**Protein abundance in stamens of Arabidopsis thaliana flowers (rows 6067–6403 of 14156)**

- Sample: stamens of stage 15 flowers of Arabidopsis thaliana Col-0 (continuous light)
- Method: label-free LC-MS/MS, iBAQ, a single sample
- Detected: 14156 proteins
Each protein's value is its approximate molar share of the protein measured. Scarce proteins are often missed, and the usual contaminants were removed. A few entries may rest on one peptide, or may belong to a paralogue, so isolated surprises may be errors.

Rank	Gene	Name	Amount (ppm)
6067	SAP2	Zinc finger A20 and AN1 domain-containing stress-associated protein 2	10
6068	At5g11730	At5g11730	10
6069	At1g69020	Prolyl endopeptidase	10
6070	At1g33230	TMPIT-like protein	10
6071	MRS2-2	Magnesium transporter MRS2-2	10
6072	NUP85	Nuclear pore complex protein NUP85	10
6073	At5g02230	Haloacid dehalogenase-like hydrolase (HAD) superfamily protein	10
6074	ATHX	Thioredoxin X, chloroplastic	10
6075	ABC1K8	Protein ACTIVITY OF BC1 COMPLEX KINASE 8, chloroplastic	10
6076	At2g21385	Uncharacterized protein	10
6077	LRR1	Leucine-rich repeat protein 1	10
6078	At4g22490	RCc3-like protein	10
6079	TFIIA-S	Transcription initiation factor IIA subunit 2	10
6080	At1g57770	FAD/NAD(P)-binding oxidoreductase family protein	10
6081	KIN14E	Kinesin-like protein KIN-14E	9.9
6082	HCF173	Protein HIGH CHLOROPHYLL FLUORESCENCE PHENOTYPE 173, chloroplastic	9.9
6083	At3g54130	Ataxin-3 homolog	9.9
6084	SWO1	Protein SWOLLEN 1	9.9
6085	INVD	Probable alkaline/neutral invertase D	9.9
6086	GC2	Golgin candidate 2	9.9
6087	CXE4	Probable carboxylesterase 4, mitochondrial	9.9
6088	IGMT2	Indole glucosinolate O-methyltransferase 2	9.9
6089	PIP2-3	Aquaporin PIP2-3	9.9
6090	B'DELTA	Serine/threonine protein phosphatase 2A 55 kDa regulatory subunit B' delta isoform	9.9
6091	At4g16695	Transmembrane protein	9.9
6092	CM3	Chorismate mutase 3, chloroplastic	9.9
6093	TOM2AH2	Tetraspanin-18	9.9
6094	At1g79270	YTH domain-containing family protein	9.9
6095	RFC5	Replication factor C subunit 5	9.9
6096	PUX2	Plant UBX domain-containing protein 2	9.9
6097	At2g23120	Expressed protein	9.9
6098	HOP3	Hsp70-Hsp90 organizing protein 3	9.9
6099	MAN6	Mannan endo-1,4-beta-mannosidase 6	9.9
6100	GIP1	GBF-interacting protein 1	9.9
6101	OXA1	Mitochondrial inner membrane protein OXA1	9.9
6102	SRF6	Protein STRUBBELIG-RECEPTOR FAMILY 6	9.9
6103	FTSHI1	Probable inactive ATP-dependent zinc metalloprotease FTSHI 1, chloroplastic	9.8
6104	PGR	Protein PGR	9.8
6105	AT4G14000		9.8
6106	At1g51990	O-methyltransferase family protein	9.8
6107	At4g04180	P-loop containing nucleoside triphosphate hydrolases superfamily protein	9.8
6108	At1g13190	F3F19.21 protein	9.8
6109	AAO3	Abscisic-aldehyde oxidase	9.8
6110	At2g14110	Haloacid dehalogenase-like hydrolase (HAD) superfamily protein	9.8
6111	At3g27390	Uncharacterized membrane protein At3g27390	9.8
6112	At5g05100	(thale cress) hypothetical protein	9.8
6113	RRC1	Protein RRC1	9.8
6114	MAG2	RINT1-like protein MAG2	9.8
6115	VCR	Varicose-related protein	9.8
6116	DGR1	Protein DUF642 L-GALACTONO-1,4-LACTONE-RESPONSIVE GENE 1	9.8
6117	RPS25D	Small ribosomal subunit protein eS25x	9.8
6118	At5g59210	Myosin heavy chain-like protein	9.8
6119	At5g22120	Uncharacterized protein At5g22120	9.8
6120	At5g20140	(thale cress) hypothetical protein	9.8
6121	IYO	Transcriptional elongation regulator MINIYO	9.8
6122	At3g62920	(thale cress) hypothetical protein	9.8
6123	ARO2		9.8
6124	SCD2	Coiled-coil domain-containing protein SCD2	9.8
6125	At5g14790	TOG domain-containing protein	9.8
6126	NAR1	Protein NAR1	9.7
6127	URGT1	UDP-rhamnose/UDP-galactose transporter 1	9.7
6128	At1g49750	At1g49750	9.7
6129	PP2A10	Protein PHLOEM PROTEIN 2-LIKE A10	9.7
6130	OPR2	12-oxophytodienoate reductase 2	9.7
6131	At4g26130	AT4g26130/F20B18_240	9.7
6132	NRPB10	DNA-directed RNA polymerases II, IV and V subunit 10	9.7
6133	CKL11	Casein kinase 1-like protein 11	9.7
6134	DHS	Deoxyhypusine synthase	9.7
6135	At3g49310	Uncharacterized protein At3g49310	9.7
6136	At2g20050/At2g20040	Protein phosphatase 2C and cyclic nucleotide-binding/kinase domain-containing protein	9.7
6137	GAE4	UDP-glucuronate 4-epimerase 4	9.7
6138	VIP6	Protein CTR9 homolog	9.7
6139	At3g51100	Altered inheritance of mitochondria protein	9.7
6140	At5g65685	starch synthase	9.7
6141	At2g27500	Glucan endo-1,3-beta-glucosidase 14	9.7
6142	RABC2A	Ras-related protein RABC2a	9.7
6143	CSLA2	Glucomannan 4-beta-mannosyltransferase 2	9.7
6144	ML1	Protein MEI2-like 1	9.7
6145	RABD1	Ras-related protein RABD1	9.7
6146	MED9	Mediator of RNA polymerase II transcription subunit 9	9.7
6147	ALA2	Phospholipid-transporting ATPase 2	9.7
6148	NF-YB11	DNA polymerase II subunit B4	9.7
6149	NUDT23	Nudix hydrolase 23, chloroplastic	9.6
6150	PUMP2	Mitochondrial uncoupling protein 2	9.6
6151	AT5G42760		9.6
6152	PMEI12	Pectinesterase inhibitor 12	9.6
6153	PFD3	Prefoldin subunit 3	9.6
6154	At4g37820	Transmembrane protein	9.6
6155	CCR4-4	Carbon catabolite repressor protein 4 homolog 4	9.6
6156	HTD1	Protein HEAT STRESS TOLERANT DWD 1	9.6
6157	ycf4	Photosystem I assembly protein Ycf4	9.6
6158	MSRB1	Peptide methionine sulfoxide reductase B1, chloroplastic	9.6
6159	At2g17695	UPF0548 protein At2g17695	9.6
6160	BAC2	Mitochondrial arginine transporter BAC2	9.6
6161	POLA2		9.6
6162	At5g11640	Thioredoxin superfamily protein	9.6
6163	RGLG4	E3 ubiquitin-protein ligase RGLG4	9.6
6164	BRCC36A		9.6
6165	At2g01630	Glucan endo-1,3-beta-glucosidase 3	9.6
6166	RPL13AC	Large ribosomal subunit protein uL13x	9.6
6167	CYP65	Peptidyl-prolyl cis-trans isomerase CYP65	9.6
6168	At2g20470	non-specific serine/threonine protein kinase	9.6
6169	CIPK23	CBL-interacting serine/threonine-protein kinase 23	9.6
6170	At5g28220	ER membrane protein complex subunit 2	9.6
6171	GDPD2	Glycerophosphodiester phosphodiesterase GDPD2	9.6
6172	At5g27490	Protein YIP	9.6
6173	NTL9	Protein NTM1-like 9	9.6
6174	RAF20	RAF-like serine/threonine-protein kinase 20	9.6
6175	AT5G51350		9.6
6176	At1g67950	RRM domain-containing protein	9.5
6177	PKL	CHD3-type chromatin-remodeling factor PICKLE	9.5
6178	PRFB1	Peptide chain release factor PrfB1, chloroplastic	9.5
6179	At5g07475	At5g07475	9.5
6180	ARAC10	Rac-like GTP-binding protein ARAC10	9.5
6181	AGD1	ADP-ribosylation factor GTPase-activating protein AGD1	9.5
6182	At1g71750	Hypoxanthine phosphoribosyltransferase	9.5
6183	SGR6	Protein SHOOT GRAVITROPISM 6	9.5
6184	CML24	Calcium-binding protein CML24	9.5
6185	At3g15750	Essential protein Yae1, N-terminal	9.5
6186	CHMP1A	ESCRT-related protein CHMP1A	9.5
6187	TOL8	TOM1-like protein 8	9.5
6188	MBD1	Methyl-CpG-binding domain-containing protein 1	9.5
6189	At1g52540	non-specific serine/threonine protein kinase	9.5
6190	At3g12030	Calcium load-activated calcium channel	9.5
6191	At4g26860	Pyridoxal phosphate homeostasis protein	9.5
6192	OCT7	Organic cation/carnitine transporter 7	9.5
6193	HIPP22	Heavy metal-associated isoprenylated plant protein 22	9.5
6194	At2g40110	Protein yippee-like	9.5
6195	EXPA10	Expansin-A10	9.5
6196	At2g46080	(thale cress) hypothetical protein	9.5
6197	At4g35335	CMP-sialic acid transporter 4	9.5
6198	AHL8	AT-hook motif nuclear-localized protein 8	9.5
6199	OPT9	Oligopeptide transporter 9	9.5
6200	AT5G62360		9.5
6201	At4g24290	MACPF domain-containing protein At4g24290	9.5
6202	At2g32840	Proline-rich family protein	9.5
6203	At1g11390	Protein kinase superfamily protein	9.5
6204	At1g18060	Uncharacterized protein	9.5
6205	At3g26700	non-specific serine/threonine protein kinase	9.5
6206	CALS11	Callose synthase 11	9.5
6207	At5g57950	PDZ domain-containing protein	9.5
6208	AT3G54200		9.5
6209	At3g56120	tRNA (guanine(37)-N(1))-methyltransferase 1	9.5
6210	CIP7	COP1-interacting protein 7	9.4
6211	At3g55605	At3g55605	9.4
6212	MED20A	Mediator of RNA polymerase II transcription subunit 20a	9.4
6213	At1g53880	Translation initiation factor eIF2B subunit alpha	9.4
6214	FLA4	Fasciclin-like arabinogalactan protein 4	9.4
6215	QSOX1	Sulfhydryl oxidase 1	9.4
6216	PEX19-1	Peroxisome biogenesis protein 19-1	9.4
6217	AT3G26780		9.4
6218	EIF4B3	Eukaryotic translation initiation factor 4B3	9.4
6219	EXPA13	Expansin-A13	9.4
6220	At4g11060	Single-stranded DNA-binding protein, mitochondrial	9.4
6221	At5g16930	AAA+ ATPase domain-containing protein	9.4
6222	At1g02160	CHCH domain-containing protein	9.4
6223	CESA6	Cellulose synthase A catalytic subunit 6 [UDP-forming]	9.4
6224	At1g09160	Probable protein phosphatase 2C 5	9.4
6225	IRX14	Beta-1,4-xylosyltransferase IRX14	9.4
6226	At3g08980	Mitochondrial inner membrane protease subunit 2	9.4
6227	AT5G23760		9.4
6228	At2g32850	non-specific serine/threonine protein kinase	9.4
6229	VPS28-1	Vacuolar protein sorting-associated protein 28 homolog 1	9.4
6230	ARID3	AT-rich interactive domain-containing protein 3	9.4
6231	At4g00300	Malectin-like domain-containing protein	9.4
6232	At3g55020	Ypt/Rab-GAP domain of gyp1p superfamily protein	9.4
6233	At1g73390	At1g73390	9.3
6234	At5g25590	Uncharacterized protein	9.3
6235	SYTF		9.3
6236	ISA2	Isoamylase 2, chloroplastic	9.3
6237	At1g11090	(thale cress) hypothetical protein	9.3
6238	At2g46320	Mitochondrial substrate carrier family protein	9.3
6239	DCAF1	DDB1- and CUL4-associated factor homolog 1	9.3
6240	NET1D	Protein NETWORKED 1D	9.3
6241	OFUT16	O-fucosyltransferase 16	9.3
6242	EML	Embryogenesis-like protein	9.3
6243	At3g51010	(thale cress) hypothetical protein	9.3
6244	XYN1	Endo-1,4-beta-xylanase 1	9.3
6245	RH39	DEAD-box ATP-dependent RNA helicase 39	9.3
6246	At5g12260	Uncharacterized protein	9.3
6247	At1g06070	BZIP domain-containing protein	9.3
6248	GLO3	Peroxisomal (S)-2-hydroxyacid oxidase GLO3	9.3
6249	At1g50575	(thale cress) hypothetical protein	9.3
6250	ABCG11	ABC transporter G family member 11	9.3
6251	PAH2	Phosphatidate phosphatase PAH2	9.3
6252	EML3	Protein EMSY-LIKE 3	9.3
6253	XRN4	5'-3' exoribonuclease 4	9.3
6254	ACBP5	Acyl-CoA-binding domain-containing protein 5	9.3
6255	At5g27710	Uncharacterized protein	9.3
6256	ARD2	Acireductone dioxygenase 2	9.3
6257	At1g13830	Carbohydrate-binding X8 domain superfamily protein	9.2
6258	At1g54610	Probable serine/threonine-protein kinase At1g54610	9.2
6259	At1g07700	Thioredoxin-like 4, chloroplastic	9.2
6260	EMB2756		9.2
6261	At4g33540	Metallo-beta-lactamase family protein	9.2
6262	AT1G72460		9.2
6263	GEK1	D-aminoacyl-tRNA deacylase	9.2
6264	At2g25355	Ribosomal RNA-processing protein 40	9.2
6265	At4g08230	Glycine-rich protein	9.2
6266	At1g04900	Protein arginine methyltransferase NDUFAF7	9.2
6267	TYW1	S-adenosyl-L-methionine-dependent tRNA 4-demethylwyosine synthase	9.2
6268	XTH8	Probable xyloglucan endotransglucosylase/hydrolase protein 8	9.2
6269	At5g53860	Uncharacterized protein At5g53860	9.2
6270	At4g28025	Uncharacterized protein At4g28025	9.2
6271	At4g23730	glucose-6-phosphate 1-epimerase	9.2
6272	AT1G45688		9.2
6273	ABCC10	ABC transporter C family member 10	9.2
6274	UGT89A2	UDP-glycosyltransferase 89A2	9.2
6275	LSG1-1	GTPase LSG1-1	9.2
6276	RPL35	Large ribosomal subunit protein bL35c	9.2
6277	LTPG12	Non-specific lipid transfer protein GPI-anchored 12	9.2
6278	ACR3	ACT domain-containing protein ACR3	9.2
6279	OFUT35	O-fucosyltransferase 35	9.2
6280	At2g44870	Expressed protein	9.2
6281	PLC6	Phosphoinositide phospholipase C 6	9.1
6282	AIR9	187-kDa microtubule-associated protein AIR9	9.1
6283	SS3	Starch synthase 3, chloroplastic/amyloplastic	9.1
6284	OFUT30	O-fucosyltransferase 30	9.1
6285	LCV3	Protein LIKE COV 3	9.1
6286	At1g60760	F8A5.27 protein	9.1
6287	NPSN12	Novel plant SNARE 12	9.1
6288	At2g02160	Zinc finger CCCH domain-containing protein 17	9.1
6289	RABA2D	Ras-related protein RABA2d	9.1
6290	HIPP34	Heavy metal-associated isoprenylated plant protein 34	9.1
6291	RPA3B	Replication protein A 14 kDa subunit B	9.1
6292	At1g14310	F14L17.7 protein	9.1
6293	At4g15640	Adenylyl cyclase	9.1
6294	At4g18230	UDP-N-acetylglucosamine transferase subunit ALG14	9.1
6295	FAD7	sn-2 acyl-lipid omega-3 desaturase (ferredoxin), chloroplastic	9.1
6296	AT5G54100		9.1
6297	At4g10000	Thioredoxin family protein	9.1
6298	AT3G01740		9.1
6299	At3g26760	Alcohol dehydrogenase-like protein	9.1
6300	At3g56290	GATA-type transcription activator N-terminal domain-containing protein	9.1
6301	At5g24760	Alcohol dehydrogenase-like 6	9.1
6302	At4g34220	Receptor protein kinase-like protein At4g34220	9.1
6303	CBSX6	CBS domain-containing protein CBSX6	9.1
6304	SS2	Starch synthase 2, chloroplastic/amyloplastic	9.1
6305	At2g01070	Lung seven transmembrane receptor family protein	9.1
6306	PSD	Exportin-T	9.1
6307	PEX11C	Peroxisomal membrane protein 11C	9.1
6308	At5g49350	At5g49350	9.1
6309	At1g74150	Galactose oxidase/kelch repeat superfamily protein	9
6310	LPA2	Protein LPA2	9
6311	UGT72D1	UDP-glycosyltransferase 72D1	9
6312	MTP9	Metal tolerance protein 9	9
6313	KCS1	3-ketoacyl-CoA synthase 1	9
6314	RFC3	Replication factor C subunit 3	9
6315	PANK1	Pantothenate kinase 1	9
6316	RICE2	Protein RISC-INTERACTING CLEARING 3'-5' EXORIBONUCLEASE 2	9
6317	HRD1B	ERAD-associated E3 ubiquitin-protein ligase HRD1B	9
6318	At5g59540	1-aminocyclopropane-1-carboxylate oxidase homolog 12	9
6319	At4g12230	Maspardin	9
6320	SYP42	Syntaxin-42	9
6321	At1g30070	Calcyclin-binding protein	9
6322	AT5G63040		9
6323	OFUT15	O-fucosyltransferase 15	9
6324	MED25	Mediator of RNA polymerase II transcription subunit 25	9
6325	RD22	BURP domain protein RD22	9
6326	At3g03560	Uncharacterized protein	9
6327	HSPRO2	Nematode resistance protein-like HSPRO2	9
6328	ARPC2A	Actin-related protein 2/3 complex subunit 2A	9
6329	HINT3	Adenylylsulfatase HINT3	9
6330	ELI5	Phenylacetaldehyde synthase	9
6331	At4g15790	Uncharacterized protein	9
6332	HXK3	Hexokinase-3	8.9
6333	PCR12	Protein PLANT CADMIUM RESISTANCE 12	8.9
6334	At5g48380	Probably inactive leucine-rich repeat receptor-like protein kinase At5g48380	8.9
6335	MENB	1,4-dihydroxy-2-naphthoyl-CoA synthase, peroxisomal	8.9
6336	At3g55590	Probable mannose-1-phosphate guanylyltransferase 2	8.9
6337	At3g14220	GDSL esterase/lipase At3g14220	8.9
6338	At3g49601	Pre-mRNA-splicing factor	8.9
6339	XI-A	Myosin-7	8.9
6340	CAF1-7	Probable CCR4-associated factor 1 homolog 7	8.9
6341	VAD1	Protein VASCULAR ASSOCIATED DEATH 1, chloroplastic	8.9
6342	At2g43630	Nucleusenvelope protein	8.9
6343	VPS15	Serine/threonine-protein kinase VPS15	8.9
6344	At1g07210	Small ribosomal subunit protein bS18c	8.9
6345	AT1G24560		8.9
6346	FDC1	Ferredoxin C 1, chloroplastic	8.9
6347	AHP2	Histidine-containing phosphotransfer protein 2	8.9
6348	URGT2	UDP-rhamnose/UDP-galactose transporter 2	8.9
6349	At5g09270	(thale cress) hypothetical protein	8.9
6350	At3g24570	Peroxisomal membrane 22 kDa (Mpv17/PMP22) family protein	8.9
6351	TT9	Protein TRANSPARENT TESTA 9	8.9
6352	At1g54500	At1g54500/F20D21_31	8.9
6353	PYRR	Riboflavin biosynthesis protein PYRR, chloroplastic	8.9
6354	At1g43560	Thioredoxin Y2, chloroplastic	8.9
6355	At1g01730	T1N6.14 protein	8.9
6356	RER1	Protein RETICULATA-RELATED 1, chloroplastic	8.8
6357	DCP2	mRNA-decapping enzyme subunit 2	8.8
6358	GH3.10	Indole-3-acetic acid-amido synthetase GH3.10	8.8
6359	gpmA2	2,3-bisphosphoglycerate-dependent phosphoglycerate mutase 2	8.8
6360	FGT1	Protein FORGETTER 1	8.8
6361	RBL3	RHOMBOID-like protein 3	8.8
6362	SQD2	Sulfoquinovosyl transferase SQD2	8.8
6363	PPR336	Small ribosomal subunit protein mS86 (rPPR1)	8.8
6364	At4g17790	Uncharacterized protein At4g17790	8.8
6365	PDLP1	Plasmodesmata-located protein 1	8.8
6366	AVT6A	Amino acid transporter AVT6A	8.8
6367	VPS34	Phosphatidylinositol 3-kinase VPS34	8.8
6368	ABCB4	ABC transporter B family member 4	8.8
6369	At5g24840	tRNA (guanine-N(7)-)-methyltransferase	8.8
6370	At3g02510	Regulator of chromosome condensation (RCC1) family protein	8.8
6371	At1g03280	TFIIE-alpha 1	8.8
6372	At5g57040	VOC domain-containing protein	8.8
6373	EMB1796	Pentatricopeptide repeat-containing protein At3g49240, mitochondrial	8.8
6374	EML1	Protein EMSY-LIKE 1	8.8
6375	KINB1	SNF1-related protein kinase regulatory subunit beta-1	8.8
6376	TON2	Probable serine/threonine-protein phosphatase 2A regulatory subunit B'' subunit TON2	8.7
6377	KLCR2	Protein KINESIN LIGHT CHAIN-RELATED 2	8.7
6378	MICU	Calcium uptake protein, mitochondrial	8.7
6379	CID3	Polyadenylate-binding protein-interacting protein 3	8.7
6380	ASHR2	Histone-lysine N-methyltransferase ASHR2	8.7
6381	TIFY10B	Protein TIFY 10B	8.7
6382	At4g24760	Alpha/beta-Hydrolases superfamily protein	8.7
6383	At2g18100	Transmembrane/coiled-coil protein (DUF726)	8.7
6384	PIS1	CDP-diacylglycerol--inositol 3-phosphatidyltransferase 1	8.7
6385	RFC1	Replication factor C subunit 1	8.7
6386	At5g11700	Uncharacterized protein At5g11700	8.7
6387	At5g53970	Probable aminotransferase TAT2	8.7
6388	NUDT25	Nudix hydrolase 25	8.7
6389	CUV	Pre-mRNA-splicing factor ATP-dependent RNA helicase DEAH7	8.7
6390	At1g18250	Thaumatin-like protein	8.7
6391	At4g02880	ELKS/Rab6-interacting/CAST family protein	8.7
6392	At4g10430	TMPIT-like protein	8.7
6393	At1g12200	Flavin-containing monooxygenase FMO GS-OX-like 2	8.7
6394	EMB2247	Valine--tRNA ligase, chloroplastic/mitochondrial 2	8.7
6395	At1g05070	At1g05070/T7A14_6	8.7
6396	SCRL16	Putative defensin-like protein 238	8.6
6397	At1g55560	(thale cress) hypothetical protein	8.6
6398	STP7	Sugar transport protein 7	8.6
6399	HAB1	Protein phosphatase 2C 16	8.6
6400	CYP72A11	Cytochrome P450 72A11	8.6
6401	JAR1	Jasmonoyl--L-amino acid synthetase JAR1	8.6
6402	TOR1	Microtubule-associated protein TORTIFOLIA1	8.6
6403	At5g38360	Uncharacterized protein At5g38360	8.6